== LPC 20:4 (entries 1 to 155 of 310) ==

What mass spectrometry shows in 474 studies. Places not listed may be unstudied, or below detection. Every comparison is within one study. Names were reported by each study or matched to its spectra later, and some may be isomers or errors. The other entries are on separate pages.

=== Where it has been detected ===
  blood serum (Homo sapiens) [41 studies]
  blood serum (Mus musculus) [41 studies]
  blood plasma (Homo sapiens) [40 studies]
  feces (Mus musculus) [32 studies]
  liver (Mus musculus) [24 studies]
  blood serum (Rattus norvegicus) [14 studies]
  blood plasma (Mus musculus) [13 studies]
  heart (Mus musculus) [9 studies]
  cecal contents (Mus musculus) [7 studies]
  brain (Mus musculus) [7 studies]
  colon contents (Mus musculus) [6 studies]
  feces (Homo sapiens) [5 studies]
  hippocampus (Mus musculus) [5 studies]
  colon (Mus musculus) [5 studies]
  liver (Rattus norvegicus) [5 studies]
  blood plasma (Bos taurus) [4 studies]
  blood serum (Bos taurus) [4 studies]
  cecal contents (Gallus gallus) [4 studies]
  feces (Rattus norvegicus) [4 studies]
  blood plasma (Rattus norvegicus) [4 studies]
  gastrocnemius muscle (Mus musculus) [3 studies]
  cecal contents (Rattus norvegicus) [3 studies]
  blood serum (Sus scrofa) [3 studies]
  blood plasma (Sus scrofa) [3 studies]
  blood serum (Capra hircus) [2 studies]
  blood plasma (Gallus gallus) [2 studies]
  HCT116 cells (Homo sapiens) [2 studies]
  liver (Homo sapiens) [2 studies]
  Huh7 cells (Homo sapiens) [2 studies]
  skeletal muscle (Homo sapiens) [2 studies]
  saliva (Homo sapiens) [2 studies]
  breast milk (Homo sapiens) [2 studies]
  synovial fluid (Homo sapiens) [2 studies]
  blood plasma (Macaca mulatta with Plasmodium knowlesi) [2 studies]
  cerebral cortex (Mus musculus) [2 studies]
  skeletal muscle (Mus musculus) [2 studies]
  C2C12 cells (Mus musculus) [2 studies]
  kidney (Mus musculus) [2 studies]
  blood serum (Ovis aries) [2 studies]
  esophagus (Rattus norvegicus) [2 studies]
  colon contents (Sus scrofa) [2 studies]
  coral fragment (Acropora digitifera) [1 study]
  intestinal contents (Acrossocheilus fasciatus) [1 study]
  skin (Anas platyrhynchos) [1 study]
  feces (Andrias davidianus) [1 study]
  liver (Aquarana catesbeiana) [1 study]
  polyp (Aurelia coerulea) [1 study]
  polyp (Aurelia coerulea with Bacillus paramycoides) [1 study]
  coelomic fluid (Azumapecten farreri) [1 study]
  liver (Bos grunniens) [1 study]
  jejunum (Bos grunniens) [1 study]
  jejunum (Bos grunniens with Escherichia coli) [1 study]
  jejunum (Bos grunniens with Escherichia coli with Pediococcus pentosaceus) [1 study]
  jejunal contents (Bos taurus) [1 study]
  feces (Bos taurus) [1 study]
  colostrum (Bos taurus) [1 study]
  whole organism (Caenorhabditis elegans) [1 study]
  young adult (Caenorhabditis elegans) [1 study]
  ovary (Canis lupus familiaris) [1 study]
  blood plasma (Canis lupus familiaris) [1 study]
  liver (Canis lupus familiaris) [1 study]
  lung (Canis lupus familiaris) [1 study]
  lung (Canis lupus familiaris with Toxocara canis) [1 study]
  blood plasma (Capra hircus) [1 study]
  rectal contents (Capra hircus) [1 study]
  ovary (Capra hircus) [1 study]
  uterus (Capra hircus) [1 study]
  antler tip mesenchyme (Cervus nippon) [1 study]
  visceral mass (Corbicula fluminea) [1 study]
  sperm (Crassostrea gigas) [1 study]
  oocytes (Crassostrea gigas) [1 study]
  CHO cells (Cricetulus griseus) [1 study]
  intestinal contents (Cyprinus carpio) [1 study]
  hindgut (Cyprinus carpio) [1 study]
  hindgut (Cyprinus carpio with Aeromonas hydrophila) [1 study]
  kidney marrow (Danio rerio) [1 study]
  liver (Eleutheronema tetradactylum) [1 study]
  intestine (Eleutheronema tetradactylum) [1 study]
  epidermis (Epinephelus fuscoguttatus x Epinephelus lanceolatus) [1 study]
  hepatopancreas (Eriocheir sinensis) [1 study]
  cultured cells (Euglena gracilis) [1 study]
  blood serum (Felis catus) [1 study]
  blood plasma (Gallus gallus with Mycoplasma synoviae) [1 study]
  breast muscle (Gallus gallus) [1 study]
  cecum (Gallus gallus) [1 study]
  jejunal contents (Gallus gallus) [1 study]
  blood serum (Gallus gallus) [1 study]
  subcutaneous adipose tissue (Gallus gallus domesticus) [1 study]
  peripheral blood mononuclear cells (Homo sapiens) [1 study]
  blood (Homo sapiens) [1 study]
  HONE-1 cells (Homo sapiens) [1 study]
  CEM-T4 cells (Homo sapiens) [1 study]
  Jurkat cells (Homo sapiens) [1 study]
  MOLT-4 cells (Homo sapiens) [1 study]
  ED cells (Homo sapiens) [1 study]
  MT-4 cells (Homo sapiens) [1 study]
  TL-Om1 cells (Homo sapiens) [1 study]
  myometrium (Homo sapiens) [1 study]
  colorectal tumor (Homo sapiens) [1 study]
  iPSC-derived neural cells (Homo sapiens) [1 study]
  aortic valve (Homo sapiens) [1 study]
  HEK293T cells (Homo sapiens) [1 study]
  MDA-MB-231 cells (Homo sapiens) [1 study]
  heart left ventricle (Homo sapiens) [1 study]
  HK-2 cells (Homo sapiens) [1 study]
  A549 cells (Homo sapiens) [1 study]
  breast cancer xenograft (Homo sapiens with Mus musculus) [1 study]
  breast cancer xenograft (Homo sapiens with Mus musculus with Gallus gallus) [1 study]
  LIM1215 cells (Homo sapiens) [1 study]
  endometrial cancer cells (Homo sapiens) [1 study]
  diabetic foot ulcer (Homo sapiens with Staphylococcus aureus) [1 study]
  platelets (Homo sapiens) [1 study]
  NCI-H460 cells (Homo sapiens) [1 study]
  HEC-1-B cells (Homo sapiens) [1 study]
  left atrial appendage (Homo sapiens) [1 study]
  SK-OV-3 cells (Homo sapiens) [1 study]
  adipose tissue (Homo sapiens) [1 study]
  skin fibroblasts (Homo sapiens) [1 study]
  tear fluid (Homo sapiens) [1 study]
  N/TERT-1 cells (Homo sapiens) [1 study]
  786-O xenograft tumor (Homo sapiens with Mus musculus) [1 study]
  glioma cells (Homo sapiens) [1 study]
  kidney (Homo sapiens) [1 study]
  vitreous humor (Homo sapiens) [1 study]
  Hep3B cells (Homo sapiens) [1 study]
  podocytes (Homo sapiens) [1 study]
  gastric cancer cell lines (Homo sapiens) [1 study]
  AGS cells (Homo sapiens with Helicobacter pylori) [1 study]
  AGS cells (Homo sapiens with Helicobacter pylori with Latilactobacillus sakei) [1 study]
  AGS cells (Homo sapiens) [1 study]
  corneal epithelial cells (Homo sapiens) [1 study]
  corneal epithelial cells (Homo sapiens with Panax notoginseng) [1 study]
  A2780/DDP cells (Homo sapiens) [1 study]
  Ramos cells (Homo sapiens) [1 study]
  colorectal cancer organoids (Homo sapiens) [1 study]
  lung (Homo sapiens) [1 study]
  blood plasma (Homo sapiens with Trypanosoma brucei) [1 study]
  HEK293 cells (Homo sapiens) [1 study]
  gingiva (Homo sapiens) [1 study]
  oropharynx (Homo sapiens) [1 study]
  uterine fluid (Homo sapiens) [1 study]
  meningioma (Homo sapiens) [1 study]
  blood plasma (Homo sapiens with Plasmodium falciparum) [1 study]
  HepG2 cells (Homo sapiens) [1 study]
  nasal mucus (Homo sapiens) [1 study]
  H9 embryonic stem cells (Homo sapiens) [1 study]
  colorectum (Homo sapiens) [1 study]
  OVCAR-8 cells (Homo sapiens) [1 study]
  786-O cells (Homo sapiens) [1 study]
  follicular fluid (Homo sapiens) [1 study]
  corpus callosum (Homo sapiens) [1 study]
  PANC-1 cells (Homo sapiens) [1 study]
  SW1990 cells (Homo sapiens) [1 study]
  breast cancer cell lines (Homo sapiens) [1 study]
  anterior insular cortex (Macaca fascicularis) [1 study]